**PC 35:3**

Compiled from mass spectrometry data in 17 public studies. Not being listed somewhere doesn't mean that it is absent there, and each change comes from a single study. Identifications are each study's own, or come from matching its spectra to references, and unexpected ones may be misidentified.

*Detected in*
• blood plasma (Homo sapiens) | 5 studies
• blood serum (Homo sapiens) | 2 studies
• heart (Mus musculus) | 2 studies
• liver (Mus musculus) | 2 studies
• wing (Bombyx mori) | 1 study
• young adult (Caenorhabditis elegans) | 1 study
• peripheral blood mononuclear cells (Homo sapiens) | 1 study
• blood (Homo sapiens) | 1 study
• gastrocnemius muscle (Mus musculus) | 1 study
• blood plasma (Mus musculus) | 1 study
• berry (Vitis vinifera) | 1 study